Title: 5-Hydroxytryptophol

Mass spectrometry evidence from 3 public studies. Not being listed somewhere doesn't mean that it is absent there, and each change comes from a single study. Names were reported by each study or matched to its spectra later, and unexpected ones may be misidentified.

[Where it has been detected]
  blood plasma (Homo sapiens) [1 study]
  colon (Macaca fascicularis) [1 study]
  prostate (Mus musculus) [1 study]